Metabolites and lysophospholipids in wild-type C57BL/6N mouse plasma (reversed-phase HSS T3, positive ion mode)

Lithium-heparin plasma from 16-week-old wild-type C57BL/6N male and female mice, collected by retro-orbital puncture, was analysed by untargeted reversed-phase chromatography on an HSS T3 column with time-of-flight mass spectrometry in positive ion mode. Positive mode readily detects choline-containing lipids, acylcarnitines and amino acids.

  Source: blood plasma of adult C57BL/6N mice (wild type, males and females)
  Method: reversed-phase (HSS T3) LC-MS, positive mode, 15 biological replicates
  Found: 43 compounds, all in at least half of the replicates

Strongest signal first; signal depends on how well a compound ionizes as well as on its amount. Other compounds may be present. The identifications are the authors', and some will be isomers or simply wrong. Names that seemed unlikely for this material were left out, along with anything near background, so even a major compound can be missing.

rank	name
1	LPC 18:2
2	LPC 18:1
3	Proline
4	CAR 2:0
5	Tryptophan
6	LPC 20:4
7	LPC 18:0
8	LPC 20:3
9	Pipecolic acid
10	LPC 16:1
11	Leucine
12	Glutamine
13	LPE 16:0
14	Trimethylamine N-oxide
15	Ornithine
16	Alanine
17	Threonine
18	LPE 18:0
19	Cytidine
20	LPC O-16:0
21	3-Ureidopropionic acid
22	LPC 14:0
23	CAR 16:0
24	Citrulline
25	Glutamic acid
26	N-Acetylglutamine
27	CAR 4:0
28	Arabinose
29	S1P
30	2-Aminoadipic acid
31	CAR 18:0
32	Pantothenic acid
33	Uric acid
34	CAR 14:0
35	N-Acetylleucine
36	7-Methylguanine
37	Isovalerylcarnitine
38	N-Acetyltryptophan
39	N-Acetylphenylalanine
40	LPC 20:1
41	Asp-Pro
42	Pro-Pro
43	Xanthosine

Lysophosphatidylcholines dominate, led by LPC 18:2 and LPC 18:1 with LPC 20:4 also prominent; these circulate bound to albumin and lipoproteins. Acetylcarnitine is the strongest acylcarnitine, with long-chain species such as palmitoylcarnitine far weaker.